## Phenolic metabolites in poplar xylem sap across ammonium and nitrate supply levels (negative ion mode)

Greenhouse-grown hybrid poplar (Populus × canescens, clone INRA 717-1B4) was pretreated for eight weeks with either ammonium or nitrate as its nitrogen source. The plants were then given 0.4, 2 or 8 mM of that same source for three weeks. Xylem sap was collected from the cut stumps by natural root pressure over four hours. Salicinoids such as salicin, salicortin and tremulacin are phenolic glycosides typical of the willow family and serve as chemical defenses; oligolignols (written G/S for guaiacyl/syringyl units and their linkages) are small lignin-related oligomers.

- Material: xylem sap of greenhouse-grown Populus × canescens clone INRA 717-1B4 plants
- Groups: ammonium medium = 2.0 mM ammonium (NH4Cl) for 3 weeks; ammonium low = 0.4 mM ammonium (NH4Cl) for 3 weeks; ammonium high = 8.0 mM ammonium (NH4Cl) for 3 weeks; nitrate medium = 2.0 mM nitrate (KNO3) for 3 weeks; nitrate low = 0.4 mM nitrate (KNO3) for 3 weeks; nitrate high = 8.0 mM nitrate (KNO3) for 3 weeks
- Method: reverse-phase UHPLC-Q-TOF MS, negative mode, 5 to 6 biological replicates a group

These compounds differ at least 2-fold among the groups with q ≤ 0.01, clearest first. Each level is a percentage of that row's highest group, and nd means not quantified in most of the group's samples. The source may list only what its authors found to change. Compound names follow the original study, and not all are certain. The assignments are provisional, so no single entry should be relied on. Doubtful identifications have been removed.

- 2'-O-Acetylsalicin	ammonium medium = 43, ammonium low = 100, ammonium high = 23, nitrate medium = 25, nitrate low = 90, nitrate high = 7
- G(8-O-4)X(8-O-4)X	ammonium medium = 41, ammonium low = 100, ammonium high = 18, nitrate medium = 38, nitrate low = 66, nitrate high = 2
- G(8-O-4)G(8-O-4)S(8-8)S	ammonium medium = 34, ammonium low = 100, ammonium high = 3, nitrate medium = 23, nitrate low = 80, nitrate high = 3
- G(8-O-4)G(8-O-4)S(8-5)G	ammonium medium = 37, ammonium low = 100, ammonium high = 25, nitrate medium = 36, nitrate low = 93, nitrate high = 6
- G(8-O-4)S(8-5)G	ammonium medium = 39, ammonium low = 100, ammonium high = 22, nitrate medium = 29, nitrate low = 68, nitrate high = 8
- G(8-O-4)X	ammonium medium = 46, ammonium low = 100, ammonium high = 33, nitrate medium = 35, nitrate low = 88, nitrate high = 7
- Salicortin	ammonium medium = 36, ammonium low = 100, ammonium high = 15, nitrate medium = 23, nitrate low = 73, nitrate high = 7
- 1-O-p-Coumaroyl-beta-D-glucose	ammonium medium = 25, ammonium low = 100, ammonium high = 8, nitrate medium = 14, nitrate low = 75, nitrate high = 5
- Salicylic acid	ammonium medium = 19, ammonium low = 100, ammonium high = 91, nitrate medium = 8, nitrate low = 25, nitrate high = 8
- 4-Hydroxybenzoic acid glucoside	ammonium medium = 20, ammonium low = 100, ammonium high = 59, nitrate medium = 14, nitrate low = 62, nitrate high = 9
- Galloyl glucose	ammonium medium = 40, ammonium low = 100, ammonium high = 28, nitrate medium = 19, nitrate low = 61, nitrate high = 10
- Salirepin	ammonium medium = 40, ammonium low = 100, ammonium high = 20, nitrate medium = 23, nitrate low = 68, nitrate high = 9
- Trichocarposide	ammonium medium = 47, ammonium low = 100, ammonium high = 14, nitrate medium = 19, nitrate low = 64, nitrate high = 7
- G(8-O-4)S	ammonium medium = 43, ammonium low = 100, ammonium high = 37, nitrate medium = 32, nitrate low = 72, nitrate high = 11
- Caffeic acid 3-glucoside	ammonium medium = 44, ammonium low = 100, ammonium high = 15, nitrate medium = 24, nitrate low = 78, nitrate high = 6
- threo-Guaiacylglycerol beta-coniferyl ether	ammonium medium = 64, ammonium low = 100, ammonium high = 19, nitrate medium = 42, nitrate low = 93, nitrate high = 7
- Salicylic acid glucoside	ammonium medium = 44, ammonium low = 100, ammonium high = 38, nitrate medium = 36, nitrate low = 65, nitrate high = 12
- 7-O-Methylnaringenin furanosyl-(1-6)-glucopyranoside	ammonium medium = 48, ammonium low = 100, ammonium high = 31, nitrate medium = 37, nitrate low = 79, nitrate high = 13
- Gentisic acid 5-O-glucoside	ammonium medium = 48, ammonium low = 100, ammonium high = 54, nitrate medium = 33, nitrate low = 66, nitrate high = 12
- 2-Hydroxybenzyl alcohol	ammonium medium = 54, ammonium low = 11, ammonium high = 100, nitrate medium = 39, nitrate low = 10, nitrate high = 13
- Dihydroxybenzoic acid	ammonium medium = 46, ammonium low = 100, ammonium high = 71, nitrate medium = 16, nitrate low = 44, nitrate high = 19
- Vanillic acid glucoside	ammonium medium = 41, ammonium low = 100, ammonium high = 34, nitrate medium = 41, nitrate low = 89, nitrate high = 17
- Isograndidentatin A	ammonium medium = 47, ammonium low = 100, ammonium high = 26, nitrate medium = 25, nitrate low = 66, nitrate high = 12
- Grandidentatin	ammonium medium = 53, ammonium low = 100, ammonium high = 26, nitrate medium = 26, nitrate low = 78, nitrate high = 15
- G(8-O-4)G	ammonium medium = 62, ammonium low = 100, ammonium high = 27, nitrate medium = 47, nitrate low = 91, nitrate high = 17
- Syringic acid glucoside	ammonium medium = 54, ammonium low = 99, ammonium high = 54, nitrate medium = 46, nitrate low = 100, nitrate high = 24
- Tremulacin	ammonium medium = 67, ammonium low = 99, ammonium high = 37, nitrate medium = 35, nitrate low = 100, nitrate high = 17
- Salicyloylsalicin	ammonium medium = 58, ammonium low = 100, ammonium high = 27, nitrate medium = 28, nitrate low = 62, nitrate high = 19
- Arbutin	ammonium medium = 64, ammonium low = 77, ammonium high = 100, nitrate medium = 33, nitrate low = 68, nitrate high = 34
- Isosalicin	ammonium medium = 46, ammonium low = 89, ammonium high = 100, nitrate medium = 41, nitrate low = 60, nitrate high = 49
- Salicin	ammonium medium = 87, ammonium low = 93, ammonium high = 67, nitrate medium = 46, nitrate low = 100, nitrate high = 43

Most salicinoids, oligolignols and benzoate or hydroxycinnamate glucosides peak in sap from plants on 0.4 mM ammonium and are lowest at 8 mM nitrate. Salicyl alcohol (2-hydroxybenzyl alcohol) does not follow this trend: it peaks at 8 mM ammonium, where arbutin and isosalicin also peak. Salicylic acid is nearly as high at 8 mM ammonium as at 0.4 mM. Identities rest on accurate mass and MS/MS annotation.